# Metabolites annotated in human serum from type 2 diabetes patients with or without acute coronary syndrome (positive-ion LC-MS)

Fasting venous blood was drawn from adults with type 2 diabetes, some of whom also had acute coronary syndrome. Their serum was deproteinized with cold methanol and surveyed by untargeted reversed-phase LC-MS in positive-ion mode. Compounds were annotated against metabolite databases, and this list records what was identified across all participants together.

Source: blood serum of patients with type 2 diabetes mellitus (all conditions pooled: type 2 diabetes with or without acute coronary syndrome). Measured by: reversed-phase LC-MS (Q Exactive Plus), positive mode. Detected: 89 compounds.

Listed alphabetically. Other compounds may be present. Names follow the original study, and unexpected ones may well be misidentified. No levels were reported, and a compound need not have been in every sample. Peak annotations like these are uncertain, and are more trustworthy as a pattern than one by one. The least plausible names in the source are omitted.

- 1-Methylhistidine
- 2-Methylbutyrylcarnitine
- 3-Hydroxyisovalerylcarnitine
- Arginine
- Bilirubin
- Biliverdin
- CAR 10:0
- CAR 10:1
- CAR 12:0
- CAR 12:1
- CAR 14:1
- CAR 14:2
- CAR 16:1
- CAR 18:1
- CAR 18:2
- CAR 2:0
- CAR 3:0
- CAR 4:0
- CAR 4:0;OH
- CAR 5:0
- CAR 6:0
- CAR 8:0
- Cer 18:2;O2/24:1
- Cer 42:2;O2
- Cholesterol
- Cholic acid
- Creatinine
- DG 18:1_18:1
- Glutamine
- Glycerophosphocholine
- Glycodeoxycholic acid
- Isoleucine
- LPC 14:0
- LPC 15:0
- LPC 16:0
- LPC 16:1
- LPC 17:0
- LPC 18:0
- LPC 18:1
- LPC 18:2
- LPC 18:3
- LPC 20:1
- LPC 20:2
- LPC 20:3
- LPC 20:4
- LPC 20:5
- LPC 22:4
- LPC 22:5
- LPC 22:6
- LPC O-16:0
- LPC O-16:1
- LPE 16:0
- LPE 18:2
- LPE 20:4
- LPE 22:6
- Methionine
- Nicotinamide
- PC 16:0_16:0
- PC 16:0_18:1
- PC 16:0_18:3
- PC 16:0_20:3
- PC 16:0_20:4
- PC 16:0_20:5
- PC 16:1_18:1
- PC 17:1_18:1
- PC 18:0_22:6
- PC 18:1_18:1
- PC 18:2_18:2
- PC 18:2_20:4
- PC O-16:0/22:6
- PC P-16:0/18:2
- Phe-Pro
- Phenylacetylglutamine
- Phenylalanine
- Pipecolic acid
- Pro-Ile
- Proline
- SM 16:1;O2/16:0
- SM 16:1;O2/18:0
- SM 18:1;O2/18:0
- SM 18:1;O2/18:1
- SM 18:2;O2/16:0
- TG 16:0/18:1/20:1 or TG 18:0/18:1/18:1
- TG 16:0_18:1_18:1
- TG 16:0_18:1_18:2
- TG 18:2_18:2_18:2
- Tryptophan
- Tyrosine
- Valine

A long series of acylcarnitines appears, from acetylcarnitine through C18 species; the long-chain forms carry fatty acids into mitochondria for oxidation. Lysophosphatidylcholines, phosphatidylcholines, sphingomyelins and a few triglycerides reflect circulating lipoproteins. The heme breakdown products bilirubin and biliverdin were also annotated.